## TG 18:2_30:1

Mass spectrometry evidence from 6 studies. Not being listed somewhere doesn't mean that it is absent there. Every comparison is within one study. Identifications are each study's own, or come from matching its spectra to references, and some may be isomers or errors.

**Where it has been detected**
- N/TERT-1 cells (Homo sapiens) [1 study]
- 786-O xenograft tumor (Homo sapiens with Mus musculus) [1 study]
- blood serum (Homo sapiens) [1 study]
- blood plasma (Homo sapiens) [1 study]
- breast cancer cell lines (Homo sapiens) [1 study]
- EO771 cells (Mus musculus) [1 study]

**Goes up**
- 6-month convalescence vs acute COVID-19, in EDTA blood plasma of adults: 2.5x (n=117)
- palmitoleic acid (5 µM, 2 days) vs DMSO, in mouse EO771 breast cancer cells: 22x (n=3)

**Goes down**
- acute COVID-19 (at hospital admission) vs healthy controls, in EDTA blood plasma of adults: 1.8x (n=28)